# FCCP versus DMSO vehicle in human Hep-G2 cells: polar metabolites (HILIC, negative mode)

Hep-G2 human hepatoblastoma cells were exposed for 2 h to the protonophore FCCP, which uncouples mitochondrial oxidative phosphorylation by carrying protons across the inner membrane, or to the DMSO vehicle. FCCP was used at a concentration that lowers viability by about 10%. Polar metabolites were extracted and measured by HILIC LC-MS in negative ion mode.

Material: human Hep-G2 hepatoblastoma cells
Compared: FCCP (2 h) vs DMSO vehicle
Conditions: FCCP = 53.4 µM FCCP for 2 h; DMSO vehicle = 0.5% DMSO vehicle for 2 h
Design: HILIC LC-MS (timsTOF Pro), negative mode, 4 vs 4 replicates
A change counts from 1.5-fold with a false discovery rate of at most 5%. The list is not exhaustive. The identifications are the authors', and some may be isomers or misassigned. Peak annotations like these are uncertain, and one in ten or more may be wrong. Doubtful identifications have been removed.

Of 13 compounds compared, 1 was higher and 5 lower in “FCCP” than in “DMSO vehicle”.

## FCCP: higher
compound,fold change,same direction in,q
Adenine,1.9-fold,4/4,0.001

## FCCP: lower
molecule,fold change,same direction in,q
Glucose 1-phosphate,8.8-fold,3/3,3e-05
Glutathione disulfide,7.4-fold,4/4,0.0002
UDP-glucose,3-fold,4/4,4e-05
UDP-glucuronic acid,2.3-fold,4/4,0.002
UMP,1.9-fold,4/4,0.0003

Glucose 1-phosphate, UDP-glucose, UDP-glucuronic acid and UMP all fall, pointing to reduced nucleotide-sugar and glycogen-precursor pools, while adenine rises. Similar changes appear with antimycin A, menadione and phenanthrenequinone.